== N-Acetylhistamine ==

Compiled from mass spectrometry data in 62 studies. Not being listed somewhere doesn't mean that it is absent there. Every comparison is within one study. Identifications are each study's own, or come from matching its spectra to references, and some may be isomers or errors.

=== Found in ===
feces (Homo sapiens); 11 studies
urine (Homo sapiens); 6 studies
feces (Mus musculus); 6 studies
head (Drosophila melanogaster); 3 studies
cecal contents (Mus musculus); 3 studies
blood serum (Mus musculus); 3 studies
rumen fluid (Bos taurus); 2 studies
blood plasma (Homo sapiens); 2 studies
cecal contents (Rattus norvegicus); 2 studies
salivary gland (Aedes aegypti); 1 study
leaf (Amaranthus caudatus); 1 study
leaf (Amaranthus cruentus); 1 study
leaf (Amaranthus hypochondriacus); 1 study
embryo (Anopheles gambiae); 1 study
brain (Apis mellifera); 1 study
abdomen (Apis mellifera); 1 study
hemolymph (Bombus terrestris); 1 study
brain (Bombus terrestris); 1 study
midgut (Bombyx mori); 1 study
whole larva (Bombyx mori); 1 study
carcass (Drosophila melanogaster); 1 study
whole body (Drosophila melanogaster); 1 study
muscle (Drosophila melanogaster); 1 study
hepatopancreas (Eriocheir sinensis); 1 study
feces (Felis catus); 1 study
colostrum (Homo sapiens); 1 study
nasal lavage fluid (Homo sapiens); 1 study
ISE6 cells (Ixodes scapularis); 1 study
ISE6 cells (Ixodes scapularis with Anaplasma phagocytophilum); 1 study
ISE6 cells (Ixodes scapularis with Borrelia burgdorferi); 1 study
ISE6 cells (Ixodes scapularis with Rickettsia buchneri); 1 study
intestinal contents (Mus musculus); 1 study
cecal contents (Mus musculus with Clostridioides difficile); 1 study
colon contents (Mus musculus); 1 study
intestine (Mus musculus); 1 study
blood plasma (Mus musculus); 1 study
placenta (Mus musculus); 1 study
fetal serum (Mus musculus); 1 study
kidney (Mus musculus); 1 study
liver (Mus musculus); 1 study
colon (Rattus norvegicus); 1 study
blood serum (Rattus norvegicus); 1 study
urine (Rattus norvegicus); 1 study
feces (Rhinolophus ferrumequinum); 1 study
blood serum (Sus scrofa); 1 study
pupa (Telenomus remus); 1 study

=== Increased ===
36-38 h vs 4-6 h after laying, dsGFP control embryos — embryos laid by blood-fed Anopheles gambiae females — 8x (n=3)
refed with glucose (1 h) vs fasted, on control diet — bodies (thorax and abdomen) of adult male Drosophila melanogaster (w1118CS) — 1.8x (n=5)
high sugar diet (7 days) vs control diet, both fasted — bodies (thorax and abdomen) of adult male Drosophila melanogaster (w1118CS) — 2x (n=5)

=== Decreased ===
Charles River (hyperparasitemia-susceptible) vs Jackson (resistant) vendor mice — cecal content of 7-week-old female C57BL/6 mice — 10x (n=6)
Envigo (hyperparasitemia-susceptible) vs Jackson (resistant) vendor mice — cecal content of 7-week-old female C57BL/6 mice — 17x (n=6)
antibiotic treatment vs untreated — feces of female C57BL/6J mice — 300x (n=8)
cultivar Hopi Red Dye vs Golden Giant — leaves of 2-month-old greenhouse-grown Amaranthus cruentus plants — 2.7x (n=3)
cigarette smoke exposure vs none, 2 weeks — urine of Sprague-Dawley rats — 1.5x (n=10)